== HexCer 42:2;O3 ==

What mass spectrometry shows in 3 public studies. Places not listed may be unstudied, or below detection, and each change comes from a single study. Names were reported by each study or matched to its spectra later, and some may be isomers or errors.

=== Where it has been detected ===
- cultured cells (Candida albicans) — 1 study
- striatum (Mus musculus) — 1 study
- berry (Vitis vinifera) — 1 study